Geraniol

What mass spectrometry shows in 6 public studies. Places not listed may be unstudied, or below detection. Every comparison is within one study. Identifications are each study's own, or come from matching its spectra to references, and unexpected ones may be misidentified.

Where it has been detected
* berry (Vitis vinifera); 3 studies
* bud (Lycium barbarum); 1 study
* wine (Vitis vinifera with Saccharomyces cerevisiae with Torulaspora delbrueckii with Lachancea thermotolerans with Pichia kluyveri with Metschnikowia pulcherrima with Starmerella bacillaris with Kazachstania aerobia); 1 study

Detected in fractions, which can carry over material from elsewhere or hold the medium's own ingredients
* wine, glycosidically-bound volatiles (Vitis vinifera with Saccharomyces cerevisiae); 1 study

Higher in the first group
* berry juice of Vitis vinifera table grapes (free and glycoside-bound terpenes combined); EL36 vs EL35 berries, cultivar Italia: 3.7x (n=3)
* berry juice of Vitis vinifera table grapes (free and glycoside-bound terpenes combined); EL38 (ripe) vs EL35 berries, cultivar Italia: 3x (n=3)
* berry juice of Vitis vinifera table grapes (free and glycoside-bound terpenes combined); EL36 vs EL35 berries, cultivar Xiangfei: 2.5x (n=3)
* berry juice of Vitis vinifera table grapes (free and glycoside-bound terpenes combined); EL38 (ripe) vs EL35 berries, cultivar Xiangfei: 4.1x (n=3); this study has 4 more such comparisons